## Metabolites in rumen fluid of Holstein heifers in spring (positive-mode LC-MS)

Rumen fluid was taken by oral stomach tube from Holstein heifers of about 16 months in April, when the temperature-humidity index was low and the animals were not heat stressed. It was filtered through gauze, frozen, extracted in cold methanol and profiled by untargeted reverse-phase LC-MS in positive ion mode. Rumen fluid is a fermentation liquor, so its small molecules come mostly from microbes and the feed, with some from the host.

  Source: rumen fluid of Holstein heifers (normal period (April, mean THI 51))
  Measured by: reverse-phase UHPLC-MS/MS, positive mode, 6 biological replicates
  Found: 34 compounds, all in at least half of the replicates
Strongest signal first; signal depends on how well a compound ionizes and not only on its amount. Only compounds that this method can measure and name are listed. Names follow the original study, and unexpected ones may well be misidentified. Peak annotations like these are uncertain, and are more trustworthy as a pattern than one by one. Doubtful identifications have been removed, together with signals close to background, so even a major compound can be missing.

rank	molecule
1	Hypoxanthine
2	Sphinganine
3	Betaine
4	Tryptophan
5	Leu-Pro
6	Pantothenic acid
7	Adenosine
8	Maltose
9	Nicotinic acid
10	Pipecolic acid
11	Val-Pro
12	MG 18:1
13	Cytidine
14	Sphingosine
15	Asp-Phe
16	Indolelactic acid
17	Adenine
18	3-Methylindole
19	Asp-Glu
20	Deoxyadenosine
21	Riboflavin
22	Guanine
23	Equol
24	MG 18:0
25	Thiamine
26	Ala-Ile
27	Choline
28	CAR 18:0
29	CAR 3:0
30	CMP
31	CAR 2:0
32	CAR 16:0
33	CAR 18:1
34	CAR 10:0

Hypoxanthine, a purine breakdown product, ranks first, and adenosine, adenine, guanine and other nucleosides are also present, which fits the heavy turnover of microbial nucleic acids in the rumen. Microbial products such as 3-methylindole and indolelactic acid from tryptophan, equol from plant isoflavones, and B vitamins including riboflavin, thiamine, nicotinic acid and pantothenic acid are detected alongside short proline-containing dipeptides.